Stem metabolites of a high-protein, low-oil soybean substitution line compared with cultivar Suinong14

A chromosome segment substitution line carries a few chromosome segments from the wild soybean ZYD00006 in the genetic background of the cultivar Suinong14, which was used as the recurrent parent. This line was selected for high seed protein and low seed oil. Stems of the line and of Suinong14 were sampled 85 days after sowing and profiled by untargeted LC-MS in positive mode.

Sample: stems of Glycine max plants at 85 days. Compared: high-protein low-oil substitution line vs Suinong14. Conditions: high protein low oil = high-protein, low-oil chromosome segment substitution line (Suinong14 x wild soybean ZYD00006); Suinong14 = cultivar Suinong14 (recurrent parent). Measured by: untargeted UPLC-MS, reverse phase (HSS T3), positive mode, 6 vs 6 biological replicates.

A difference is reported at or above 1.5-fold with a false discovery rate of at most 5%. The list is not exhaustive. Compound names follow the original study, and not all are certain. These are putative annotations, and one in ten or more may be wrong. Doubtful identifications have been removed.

Of 97 compounds tested, 1 was higher and 7 lower in “high protein low oil” than in “Suinong14”.

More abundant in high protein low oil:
metabolite	factor	replicates agreeing
Argininosuccinic acid	2.2x	6/6

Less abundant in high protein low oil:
molecule	factor	replicates agreeing
Hypoxanthine	25x	6/6
Cadaverine	7.3x	6/6
Deoxycytidine	4.3x	6/6
Thymidine	2.4x	6/6
Guanine	2.3x	6/6
Abscisic acid	1.8x	6/6
Xanthosine	1.5x	6/6

Lower levels in the substitution line include purine bases and purine and pyrimidine nucleosides: hypoxanthine, guanine, xanthosine, deoxycytidine and thymidine. Cadaverine and abscisic acid are also lower, while argininosuccinic acid is higher. The introgressed wild segments contain many genes, so these differences need not arise from the loci that control seed protein and oil.